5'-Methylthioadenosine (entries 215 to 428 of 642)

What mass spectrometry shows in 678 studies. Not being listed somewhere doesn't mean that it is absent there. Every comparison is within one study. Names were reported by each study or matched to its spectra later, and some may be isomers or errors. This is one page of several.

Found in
- dried blood spot (Homo sapiens) | 1 study
- stomach (Homo sapiens) | 1 study
- colon (Homo sapiens) | 1 study
- THLE-2 cells (Homo sapiens) | 1 study
- left atrial appendage (Homo sapiens) | 1 study
- cerebrospinal fluid (Homo sapiens) | 1 study
- monocytes (Homo sapiens) | 1 study
- skin fibroblasts (Homo sapiens) | 1 study
- tear fluid (Homo sapiens) | 1 study
- A549 cells (Homo sapiens with Alphainfluenzavirus influenzae) | 1 study
- glioma cells (Homo sapiens) | 1 study
- pluripotent stem cells (Homo sapiens) | 1 study
- definitive endoderm (Homo sapiens) | 1 study
- kidney (Homo sapiens) | 1 study
- vitreous humor (Homo sapiens) | 1 study
- biliary organoids (Homo sapiens) | 1 study
- Hep3B cells (Homo sapiens) | 1 study
- podocytes (Homo sapiens) | 1 study
- gastric cancer cell lines (Homo sapiens) | 1 study
- A2780/DDP cells (Homo sapiens) | 1 study
- breast (Homo sapiens) | 1 study
- bronchial epithelial lining fluid (Homo sapiens) | 1 study
- Ramos cells (Homo sapiens) | 1 study
- B cells (Homo sapiens) | 1 study
- B cells (Homo sapiens with Human gammaherpesvirus 4) | 1 study
- PC-3M cells (Homo sapiens) | 1 study
- Calu-3 cells (Homo sapiens) | 1 study
- skin (Homo sapiens) | 1 study
- HEK293T cells (Homo sapiens) | 1 study
- patient-derived xenograft tumor (Homo sapiens with Mus musculus) | 1 study
- breast tumor (Homo sapiens) | 1 study
- meconium (Homo sapiens) | 1 study
- leukocytes (Homo sapiens) | 1 study
- U-87 MG cells (Homo sapiens) | 1 study
- U-373MG cells (Homo sapiens) | 1 study
- oropharynx (Homo sapiens) | 1 study
- uterine fluid (Homo sapiens) | 1 study
- SCC13 cells (Homo sapiens) | 1 study
- semen (Homo sapiens) | 1 study
- MCF-7 cells (Homo sapiens) | 1 study
- HSC-3 cells (Homo sapiens) | 1 study
- activated T cells (Homo sapiens) | 1 study
- milk (Homo sapiens) | 1 study
- glioblastoma xenograft (Homo sapiens with Mus musculus) | 1 study
- H9 embryonic stem cells (Homo sapiens) | 1 study
- ascending aorta (Homo sapiens) | 1 study
- colorectum (Homo sapiens) | 1 study
- OVCAR-8 cells (Homo sapiens) | 1 study
- 786-O cells (Homo sapiens) | 1 study
- follicular fluid (Homo sapiens) | 1 study
- THP-1 cells (Homo sapiens) | 1 study
- pancreas (Homo sapiens) | 1 study
- Panc 10.05 cells (Homo sapiens) | 1 study
- ISE6 cells (Ixodes scapularis) | 1 study
- ISE6 cells (Ixodes scapularis with Anaplasma phagocytophilum) | 1 study
- ISE6 cells (Ixodes scapularis with Borrelia burgdorferi) | 1 study
- ISE6 cells (Ixodes scapularis with Rickettsia buchneri) | 1 study
- mycelium (Kitasatospora aureofaciens) | 1 study
- shoot (Lavandula angustifolia) | 1 study
- promastigotes (Leishmania donovani) | 1 study
- promastigotes (Leishmania lainsoni) | 1 study
- axenic amastigotes (Leishmania lainsoni) | 1 study
- bud (Lycium barbarum) | 1 study
- forewing (Lycorma delicatula) | 1 study
- anterior insular cortex (Macaca fascicularis) | 1 study
- parietal cortex (Macaca fascicularis) | 1 study
- primary visual cortex (Macaca fascicularis) | 1 study
- colon (Macaca fascicularis) | 1 study
- hemolymph (Macrobrachium rosenbergii) | 1 study
- flower bud (Malus domestica) | 1 study
- root (Medicago sativa) | 1 study
- leaf (Medicago truncatula) | 1 study
- cultured cells (Mesotaenium endlicherianum) | 1 study
- bone marrow mesenchymal stromal cells (Mus musculus) | 1 study
- glioblastoma (Mus musculus) | 1 study
- chondrocytes (Mus musculus) | 1 study
- duodenal contents (Mus musculus) | 1 study
- jejunal contents (Mus musculus) | 1 study
- ileal contents (Mus musculus) | 1 study
- feces (Mus musculus with Romboutsia ilealis) | 1 study
- enthesis interstitial fluid (Mus musculus) | 1 study
- brown adipocytes (Mus musculus) | 1 study
- sperm (Mus musculus) | 1 study
- B16 cells (Mus musculus) | 1 study
- bone marrow-derived dendritic cells (Mus musculus) | 1 study
- oral squamous cell carcinoma (Mus musculus) | 1 study
- femur (Mus musculus) | 1 study
- heart left ventricle (Mus musculus) | 1 study
- group 2 innate lymphoid cells (Mus musculus) | 1 study
- hepatocellular carcinoma (Mus musculus) | 1 study
- jejunum (Mus musculus) | 1 study
- medial prefrontal cortex (Mus musculus) | 1 study
- frontal lobe (Mus musculus) | 1 study
- feces (Mus musculus with Limosilactobacillus fermentum) | 1 study
- 4T1 tumor (Mus musculus) | 1 study
- MSIE cells (Mus musculus) | 1 study
- feces (Mus musculus with Saccharomyces boulardii) | 1 study
- MC3T3-E1 cells (Mus musculus) | 1 study
- CD4+ T cells (Mus musculus) | 1 study
- subcutaneous adipose tissue (Mus musculus) | 1 study
- colonic contents (Mus musculus) | 1 study
- gut contents (Mus musculus) | 1 study
- intestinal contents (Mus musculus with Escherichia coli) | 1 study
- NIH-3T3 cells (Mus musculus) | 1 study
- lens (Mus musculus) | 1 study
- lens fiber cells (Mus musculus) | 1 study
- epididymal white adipose tissue (Mus musculus) | 1 study
- visceral white adipose tissue (Mus musculus) | 1 study
- CD8-positive T cells (Mus musculus) | 1 study
- embryonic stem cells (Mus musculus) | 1 study
- prostate (Mus musculus) | 1 study
- fetal serum (Mus musculus) | 1 study
- entorhinal cortex (Mus musculus) | 1 study
- primary visual cortex (Mus musculus) | 1 study
- induced renal tubular epithelial cells (Mus musculus) | 1 study
- mIMCD-3 cells (Mus musculus) | 1 study
- peritoneal macrophages (Mus musculus) | 1 study
- macrophages (Mus musculus) | 1 study
- striatum (Mus musculus) | 1 study
- articular cartilage (Mus musculus) | 1 study
- bone marrow monocytes (Mus musculus) | 1 study
- cultured cells (Mycobacterium tuberculosis) | 1 study
- post-larva (Mytilus edulis) | 1 study
- leaf (Nicotiana benthamiana) | 1 study
- leaf (Nicotiana tabacum) | 1 study
- root (Nicotiana tabacum) | 1 study
- cultured cells (Nostoc sp.) | 1 study
- blood serum (Oreochromis niloticus) | 1 study
- blood plasma (Oryctolagus cuniculus) | 1 study
- longissimus dorsi muscle (Oryctolagus cuniculus) | 1 study
- abdominal aorta (Oryctolagus cuniculus) | 1 study
- seed (Oryza sativa) | 1 study
- rumen fluid (Ovis aries) | 1 study
- rumen contents (Ovis aries) | 1 study
- milk (Ovis aries) | 1 study
- root (Paeonia lactiflora) | 1 study
- feces (Panthera tigris altaica) | 1 study
- rhizome (Paris polyphylla) | 1 study
- cultured cells (Pasteurella multocida) | 1 study
- cultured cells (Pelagibacterales bacterium LSUCC0261) | 1 study
- mycelium (Penicillium italicum) | 1 study
- root (Peucedanum praeruptorum) | 1 study
- stem (Peucedanum praeruptorum) | 1 study
- leaf (Peucedanum praeruptorum) | 1 study
- flower (Peucedanum praeruptorum) | 1 study
- fruit (Peucedanum praeruptorum) | 1 study
- hemolymph (Plagiodera versicolora) | 1 study
- leaf (Populus deltoides) | 1 study
- phloem (Populus deltoides) | 1 study
- cultured cells (Prochlorococcus marinus) | 1 study
- cultured cells (Proteus mirabilis) | 1 study
- root (Prunus mume with Prunus persica) | 1 study
- root (Prunus mume) | 1 study
- cultured cells (Prymnesium polylepis) | 1 study
- cultured cells (Pseudomonas protegens) | 1 study
- cultured cells (Pseudomonas umsongensis) | 1 study
- colon (Rattus norvegicus) | 1 study
- lung (Rattus norvegicus) | 1 study
- kidney (Rattus norvegicus) | 1 study
- myocardium (Rattus norvegicus) | 1 study
- trigeminal nucleus caudalis (Rattus norvegicus) | 1 study
- left ventricle (Rattus norvegicus) | 1 study
- INS-1 cells (Rattus norvegicus) | 1 study
- hippocampus (Rattus norvegicus) | 1 study
- feces (Rhinolophus ferrumequinum) | 1 study
- callus (Rhododendron bailiense) | 1 study
- leaf (Salix songarica) | 1 study
- gill (Scapharca subcrenata) | 1 study
- intestine (Seriola dumerili) | 1 study
- midgut (Sesamia inferens) | 1 study
- liver (Silurus meridionalis) | 1 study
- intestinal contents (Siniperca chuatsi) | 1 study
- root tip (Solanum lycopersicum) | 1 study
- fruit (Solanum lycopersicum) | 1 study
- shoot (Solanum tuberosum) | 1 study
- leaf (Solanum tuberosum with Phytophthora infestans) | 1 study
- cultured cells (Streptococcus pneumoniae) | 1 study
- cultured cells (Streptomyces clavuligerus) | 1 study
- cultured cells (Streptomyces virginiae) | 1 study
- embryo (Strongylocentrotus purpuratus) | 1 study
- oocytes (Sus scrofa) | 1 study
- Sertoli cells (Sus scrofa) | 1 study
- cecal content (Sus scrofa) | 1 study
- cervix (Sus scrofa) | 1 study
- endometrium (Sus scrofa) | 1 study
- jejunum (Sus scrofa) | 1 study
- liver (Sus scrofa) | 1 study
- longissimus dorsi muscle (Sus scrofa) | 1 study
- feces (Sus scrofa) | 1 study
- heart (Sus scrofa) | 1 study
- ileum (Sus scrofa) | 1 study
- jejunal contents (Sus scrofa) | 1 study
- cultured cells (Synechococcus sp.) | 1 study
- feces (Taeniopygia guttata) | 1 study
- cultured cells (Thalassiosira pseudonana) | 1 study
- larva (Thitarodes xiaojinensis with Ophiocordyceps sinensis) | 1 study
- ear (Triticum aestivum) | 1 study
- anther (Triticum aestivum with Fusarium graminearum) | 1 study
- leaf (Triticum aestivum) | 1 study
- grain (Triticum aestivum) | 1 study
- seminal plasma (Tursiops truncatus) | 1 study
- mycelium (Verticillium dahliae) | 1 study
- cultured cells (Vibrio harveyi) | 1 study
- seed (Vicia faba) | 1 study
- flower (Vitex negundo) | 1 study
- stem (Vitex negundo) | 1 study
- leaf (Vitex negundo) | 1 study
- cane (Vitis vinifera) | 1 study
- leaf (Zea mays) | 1 study
- rhizosphere soil (microbial community with Toona sinensis) | 1 study
- rhizosphere soil (microbial community with Vernicia fordii) | 1 study
- rhizosphere soil (microbial community with Cornus wilsoniana) | 1 study
- rhizosphere soil (microbial community) | 1 study
- salt marsh sediment (microbial community) | 1 study